# Polar metabolites of human HepG2 liver cancer cells grown in 5 mM glucose

HepG2 hepatocellular carcinoma cells were grown in 5 mM glucose medium for 24 h. The medium was then replaced with fresh medium of the same kind for a further 48 h. Cell extracts were derivatized and analyzed by GC-MS against a library of known spectra.

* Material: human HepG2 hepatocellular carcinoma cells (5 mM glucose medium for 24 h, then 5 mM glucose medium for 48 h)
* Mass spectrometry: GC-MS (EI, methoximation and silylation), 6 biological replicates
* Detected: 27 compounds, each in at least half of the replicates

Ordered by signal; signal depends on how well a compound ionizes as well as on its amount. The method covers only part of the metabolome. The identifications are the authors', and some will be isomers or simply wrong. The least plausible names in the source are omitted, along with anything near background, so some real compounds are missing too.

| Rank | Metabolite | Seen in |
| --- | --- | --- |
| 1 | Glycine | 6/6 |
| 2 | Threonine | 6/6 |
| 3 | Tyrosine | 6/6 |
| 4 | Alanine | 5/6 |
| 5 | Phenylalanine | 6/6 |
| 6 | Taurine | 6/6 |
| 7 | Valine | 6/6 |
| 8 | Leucine | 5/6 |
| 9 | Glutamic acid | 6/6 |
| 10 | Putrescine | 6/6 |
| 11 | Isoleucine | 5/6 |
| 12 | Aspartic acid | 6/6 |
| 13 | Serine | 6/6 |
| 14 | AMP | 6/6 |
| 15 | Adenine | 6/6 |
| 16 | Oleic acid | 6/6 |
| 17 | Lysine | 6/6 |
| 18 | Tryptophan | 6/6 |
| 19 | Citric acid | 6/6 |
| 20 | Cysteine | 6/6 |
| 21 | Malic acid | 6/6 |
| 22 | Pantothenic acid | 6/6 |
| 23 | Ornithine | 6/6 |
| 24 | Adenosine | 6/6 |
| 25 | Succinic acid | 6/6 |
| 26 | Fructose | 6/6 |
| 27 | Hypoxanthine | 6/6 |

Free amino acids dominate the signal, led by glycine, with taurine and putrescine also prominent.